**PG 34:3**

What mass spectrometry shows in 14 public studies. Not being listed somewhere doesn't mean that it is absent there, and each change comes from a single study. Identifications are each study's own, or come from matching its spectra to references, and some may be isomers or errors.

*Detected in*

- root (Arabidopsis thaliana) [2 studies]
- shoot (Arabidopsis thaliana) [1 study]
- seedling (Arabidopsis thaliana) [1 study]
- lung (Canis lupus familiaris) [1 study]
- lung (Canis lupus familiaris with Toxocara canis) [1 study]
- Huh7 cells (Homo sapiens) [1 study]
- heart left ventricle (Homo sapiens) [1 study]
- A549 cells (Homo sapiens) [1 study]
- H1975 cells (Homo sapiens) [1 study]
- esophageal squamous cell carcinoma cells (Homo sapiens) [1 study]
- root (Medicago sativa) [1 study]
- leaf (Medicago sativa) [1 study]
- leaf (Solanum lycopersicum) [1 study]
- flower (Vitex negundo) [1 study]
- stem (Vitex negundo) [1 study]
- leaf (Vitex negundo) [1 study]
- ocean water column (microbial community) [1 study]

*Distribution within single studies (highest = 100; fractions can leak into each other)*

- Vitex negundo: leaf 100, flower 29, stem 11

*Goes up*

- roots of 14-day-old Arabidopsis thaliana seedlings grown in vitro | 100 ng/ml tunicamycin vs 0.01% DMSO mock, wild type | 1.6× (n=6)
- roots of 14-day-old Arabidopsis thaliana seedlings grown in vitro | tunicamycin (100 ng/ml) vs DMSO, wild type | 2.1× (n=6)
- roots of 14-day-old Arabidopsis thaliana seedlings grown in vitro | tunicamycin (100 ng/ml) vs DMSO, ire1a ire1b double mutant | 1.7× (n=6)
- roots of 14-day-old Arabidopsis thaliana seedlings grown in vitro | tunicamycin (100 ng/ml) vs DMSO, IRE1A-complemented double mutant | 1.9× (n=6)
- roots of field-grown Medicago sativa (alfalfa) on saline-alkali soil | October (5 °C soil, cold acclimation) vs September (20 °C soil), cv. Blue Moon | 1.9× (n=4)
- whole 11-day-old Arabidopsis thaliana seedlings grown on agar plates | 200 mM NaCl (24 h) vs no NaCl, wild type | 2× (n=5)
- whole 11-day-old Arabidopsis thaliana seedlings grown on agar plates | arr1,10,12 triple mutant vs wild type, without NaCl | 1.5× (n=5)

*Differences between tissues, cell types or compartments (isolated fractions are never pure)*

- Vitex negundo | flower vs stem | 2.4× higher (n=3)
- Vitex negundo | flower vs leaf | 2.8× lower (n=3)
- Vitex negundo | stem vs leaf | 8.1× lower (n=3)